**Colonic versus duodenal contents metabolites in control male C57BL/6 mice**

Luminal contents from the colon and the duodenum of the same untreated adult male C57BL/6 mice were compared by untargeted LC-MS in positive ion mode. The duodenum receives food, bile and pancreatic juice. The colon hosts a dense bacterial community that ferments what escapes absorption upstream.

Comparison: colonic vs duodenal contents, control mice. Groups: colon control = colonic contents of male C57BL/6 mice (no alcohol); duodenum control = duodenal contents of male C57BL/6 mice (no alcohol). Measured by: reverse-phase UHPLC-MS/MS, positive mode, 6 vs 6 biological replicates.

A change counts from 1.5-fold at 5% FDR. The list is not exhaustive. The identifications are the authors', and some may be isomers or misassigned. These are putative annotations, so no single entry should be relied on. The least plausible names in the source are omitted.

Of 191 compounds compared, 42 were higher and 45 lower in “colon control” than in “duodenum control”.

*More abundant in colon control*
5-Hydroxyindoleacetic acid; 24-fold, 6/6 agree
Kynurenic acid; 20-fold, 6/6 agree
Indole-3-acetic acid; 16-fold, 6/6 agree
N-Acetylcadaverine; 15-fold, 6/6 agree
Adenosine; 11-fold, 6/6 agree
Indole; 8.4-fold, 6/6 agree
Kynurenine; 7.4-fold, 6/6 agree
N-Acetylaspartic acid; 7.3-fold, 6/6 agree
Hypotaurine; 6.1-fold, 6/6 agree
Saccharopine; 6-fold, 6/6 agree
DG 16:0_18:2; 6-fold, 6/6 agree
Methylimidazoleacetic acid; 5.7-fold, 5/6 agree
N8-Acetylspermidine; 5.3-fold, 5/6 agree
Urocanic acid; 5-fold, 6/6 agree
LPC O-18:1; 4.3-fold, 6/6 agree
CAR 3:0; 4.3-fold, 5/6 agree
Nicotinic acid; 4.2-fold, 5/6 agree
LPC O-16:0; 4.1-fold, 6/6 agree
7-Methylguanine; 3.7-fold, 6/6 agree
Adenine; 3.4-fold, 6/6 agree
CAR 6:0; 3.4-fold, 5/6 agree
Hypoxanthine; 3.2-fold, 6/6 agree
N-Acetylglucosamine; 3.2-fold, 6/6 agree
Methylmalonic acid; 3.1-fold, 5/6 agree
Phytosphingosine; 3-fold, 6/6 agree
Cystathionine; 2.9-fold, 6/6 agree
Nicotinamide; 2.8-fold, 6/6 agree
Pyridoxal; 2.8-fold, 6/6 agree
Cytidine; 2.6-fold, 6/6 agree
N-Acetyltryptophan; 2.6-fold, 5/6 agree
Biliverdin; 2.5-fold, 5/6 agree
Citrulline; 2.5-fold, 6/6 agree
Thiamine; 2.3-fold, 6/6 agree
Anserine; 2.2-fold, 5/6 agree
Cholesterol; 2.2-fold, 6/6 agree
SPB 16:1;O2; 2.2-fold, 5/6 agree
Spermidine; 2.1-fold, 6/6 agree
Uracil; 2-fold, 6/6 agree
Acetylglycine; 2-fold, 6/6 agree
Dihydrouracil; 1.8-fold, 6/6 agree
Creatinine; 1.7-fold, 6/6 agree
Choline; 1.6-fold, 6/6 agree

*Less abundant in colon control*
Ala-Lys; 37-fold, 6/6 agree
LPE 18:2; 28-fold, 6/6 agree
Taurocholic acid; 27-fold, 6/6 agree
Leu-Ala; 23-fold, 6/6 agree
Phe-Phe; 17-fold, 6/6 agree
Ala-Tyr; 17-fold, 6/6 agree
Asparagine; 16-fold, 6/6 agree
S-Adenosylhomocysteine; 16-fold, 6/6 agree
LPC 18:2; 15-fold, 6/6 agree
gamma-Glu-Cys; 13-fold, 6/6 agree
Cysteine; 13-fold, 6/6 agree
Thr-Leu; 11-fold, 6/6 agree
Cys-Gly; 8.1-fold, 6/6 agree
Ala-Val; 7.8-fold, 6/6 agree
Ala-Gln; 7-fold, 6/6 agree
S-Adenosylmethionine; 6.6-fold, 6/6 agree
Asp-Phe; 6.4-fold, 6/6 agree
5'-Methylthioadenosine; 6.2-fold, 6/6 agree
Gly-Tyr; 6.1-fold, 6/6 agree
LPE 16:0; 6-fold, 6/6 agree
Ala-Ile; 5.4-fold, 6/6 agree
Arginine; 5.3-fold, 6/6 agree
N-Acetylornithine; 5.3-fold, 6/6 agree
LPC 18:3; 4.9-fold, 6/6 agree
Tyr-Ala; 4.8-fold, 6/6 agree
Carnosine; 4.7-fold, 6/6 agree
Ornithine; 4.4-fold, 6/6 agree
Gly-Phe; 4.2-fold, 6/6 agree
Ala-Ala; 3.8-fold, 6/6 agree
dAMP; 3.5-fold, 6/6 agree
Gly-Val; 3.4-fold, 6/6 agree
4-Guanidinobutanoic acid; 3.3-fold, 6/6 agree
Glu-Gln; 3.1-fold, 6/6 agree
Lysine; 3.1-fold, 6/6 agree
Tyrosine; 2.9-fold, 6/6 agree
Gly-Leu; 2.8-fold, 6/6 agree
LPC 20:5; 2.8-fold, 6/6 agree
Retinol; 2.7-fold, 6/6 agree
LPE 22:6; 2.4-fold, 6/6 agree
Valine; 2.4-fold, 6/6 agree
Glutamine; 2.3-fold, 6/6 agree
Methionine; 2.3-fold, 6/6 agree
Threonine; 2.1-fold, 6/6 agree
Phenylalanine; 1.9-fold, 6/6 agree
Proline; 1.6-fold, 6/6 agree

Microbial and host tryptophan metabolites, including indole, indole-3-acetic acid, kynurenine, kynurenic acid and 5-hydroxyindoleacetic acid, are much higher in colonic contents. Taurocholic acid, dipeptides and most free amino acids are lower there, consistent with bacterial deconjugation of bile acids and with absorption of digestion products in the small intestine.